**Metabolites in Pseudarthrobacter oxydans culture supernatant in tryptic soy broth (negative-ion LC-MS)**

Pseudarthrobacter oxydans is a soil and plant-associated actinobacterium. It was grown for three days at 27 °C in tryptic soy broth without added PEG 6000, the unstressed control in a study of osmotic stress. The cell-free culture supernatant was extracted with methanol/acetonitrile and profiled by untargeted reverse-phase LC-MS/MS in negative ion mode. Tryptic soy broth is made from casein and soy digests plus glucose, so the supernatant holds both leftover medium components and compounds released by the bacteria.

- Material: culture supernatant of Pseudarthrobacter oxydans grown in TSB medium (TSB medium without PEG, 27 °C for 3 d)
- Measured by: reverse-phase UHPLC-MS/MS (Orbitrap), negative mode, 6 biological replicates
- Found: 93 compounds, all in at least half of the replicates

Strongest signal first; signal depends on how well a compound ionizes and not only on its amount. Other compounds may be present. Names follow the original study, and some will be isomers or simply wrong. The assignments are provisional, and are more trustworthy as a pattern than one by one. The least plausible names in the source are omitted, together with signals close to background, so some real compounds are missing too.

1. Met-Glu
2. Glucose
3. Gly-Leu
4. 2-Isopropylmalic acid
5. Asp-Ile
6. Phe-Glu
7. UMP
8. Ile-Glu
9. GMP
10. Asn-Ile
11. Asn-Pro
12. Trp-Asp
13. Glutaric acid
14. Asp-Pro
15. Glu-Asn
16. Asp-Tyr
17. Citric acid
18. Trp-Gln
19. N-Acetylglutamic acid
20. Leu-Ser
21. N2-Acetylornithine
22. Arginine
23. Ala-Glu
24. Succinic acid
25. 2-Hydroxyglutaric acid
26. Val-Glu
27. Malonic acid
28. Thr-Ile
29. Ribose
30. Tryptophan
31. Glu-Phe
32. Asp-Phe
33. Gly-Phe
34. Phenylalanine
35. Glu-Glu
36. Leu-Asp
37. 2-Hydroxyisocaproic acid
38. Ile-Ser
39. Asp-Thr
40. Uridine
41. 2-Aminoadipic acid
42. Trp-Gly
43. N-Acetylalanine
44. Glu-Thr
45. Asp-Asn
46. Malic acid
47. Asn-Phe
48. Ser-Phe
49. Phe-Asn
50. Phe-Ser
51. Leu-Leu
52. Leu-Gln
53. Gly-Tyr
54. cis-Aconitic acid
55. 3-Methyl-2-oxovaleric acid
56. Thr-Ala
57. Thr-Val
58. Asn-Val
59. Ketoleucine
60. Leu-Val
61. Phe-Thr
62. Glyceric acid
63. Tyr-Leu
64. Val-Asn
65. Ser-Thr
66. Histidine
67. Acetylglycine
68. Uracil
69. 4-Aminobenzoic acid
70. Deoxyinosine
71. Inositol
72. Ile-Tyr
73. Phenyllactic acid
74. Ala-Ile
75. Ile-Val
76. Leu-Ile
77. Gluconolactone
78. Lys-His
79. Methionine sulfoxide
80. Tyr-Val
81. Xanthine
82. Xanthosine
83. Glutamic acid
84. 2-Oxoglutaric acid
85. Lys-Asn
86. Lys-Lys
87. Ile-Phe
88. Ala-Lys
89. Deoxyguanosine
90. Guanosine
91. 4-Hydroxybenzoic acid
92. 4-Hydroxyphenyllactic acid
93. Phenylpyruvic acid

Short peptides dominate, along with glucose, which is expected because the broth's protein digests and glucose remain in spent medium. Tricarboxylic acid cycle intermediates such as citrate, succinate and malate are also detected, as are several branched-chain amino acid–related acids, including 2-isopropylmalate, ketoleucine and 3-methyl-2-oxovalerate. Because medium and bacterial products cannot be separated in a supernatant, a compound's presence does not by itself show that the bacterium secreted it.